**Blood plasma metabolites of female obese leptin receptor-deficient (db/db) C57BL/6 mice with intact Aqp9**

Plasma was collected from female db/db mice on a C57BL/6 background, an obese and diabetic model lacking a functional leptin receptor, after a four-hour morning fast and anaesthesia. These animals have a normal aquaporin-9 gene; this liver glycerol channel supports the uptake of glycerol for glucose production. In this study, however, deleting Aqp9 in these mice raised plasma glycerol and raised rather than lowered blood glucose, unlike earlier results on a mixed genetic background. Small polar metabolites were extracted and measured by gas chromatography-mass spectrometry after trimethylsilyl derivatization.

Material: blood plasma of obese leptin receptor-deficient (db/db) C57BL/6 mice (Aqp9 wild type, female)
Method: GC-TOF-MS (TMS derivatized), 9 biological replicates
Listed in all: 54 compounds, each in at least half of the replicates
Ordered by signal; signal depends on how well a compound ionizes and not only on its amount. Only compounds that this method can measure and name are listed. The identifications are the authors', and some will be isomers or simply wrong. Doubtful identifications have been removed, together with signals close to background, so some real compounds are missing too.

| rank | metabolite |
| --- | --- |
| 1 | Urea |
| 2 | Glucose |
| 3 | Alanine |
| 4 | Glutamine |
| 5 | Glycine |
| 6 | Leucine |
| 7 | Ornithine |
| 8 | Pyroglutamic acid |
| 9 | Tryptophan |
| 10 | Lysine |
| 11 | Taurine |
| 12 | Glycerol |
| 13 | Valine |
| 14 | myo-Inositol |
| 15 | Serine |
| 16 | 3-Hydroxybutyric acid |
| 17 | Glycerol 3-phosphate |
| 18 | Citric acid |
| 19 | Cholesterol |
| 20 | Isoleucine |
| 21 | Palmitic acid |
| 22 | Arachidonic acid |
| 23 | Mannose |
| 24 | Hydroxyproline |
| 25 | Oleic acid |
| 26 | Malic acid |
| 27 | Threonine |
| 28 | Threonic acid |
| 29 | Tyrosine |
| 30 | Stearic acid |
| 31 | Docosahexaenoic acid |
| 32 | 2-Aminobutyric acid |
| 33 | Fumaric acid |
| 34 | Succinic acid |
| 35 | Creatinine |
| 36 | Proline |
| 37 | Ketoleucine |
| 38 | Isocitric acid |
| 39 | Uric acid |
| 40 | Aspartic acid |
| 41 | Adenine |
| 42 | Phenylalanine |
| 43 | Linoleic acid |
| 44 | Glutamic acid |
| 45 | Asparagine |
| 46 | Glyceric acid |
| 47 | Myristic acid |
| 48 | Erythritol |
| 49 | 2-Hydroxyglutaric acid |
| 50 | Uracil |
| 51 | Uridine |
| 52 | beta-Alanine |
| 53 | 2-Hydroxybutyric acid |
| 54 | Lauric acid |

Urea and glucose head the list, followed by circulating amino acids such as alanine, glutamine and glycine. Glycerol, the substrate carried by aquaporin-9, is readily detected, as is the ketone body 3-hydroxybutyric acid.